TG 16:1_30:0

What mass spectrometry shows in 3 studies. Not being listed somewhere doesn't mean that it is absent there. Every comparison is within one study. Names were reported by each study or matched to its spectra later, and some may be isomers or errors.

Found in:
* 786-O xenograft tumor (Homo sapiens with Mus musculus); 1 study
* breast cancer cell lines (Homo sapiens); 1 study
* EO771 cells (Mus musculus); 1 study

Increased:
* mouse EO771 breast cancer cells; palmitoleic acid (5 µM, 2 days) vs DMSO: 2.1× (n=3)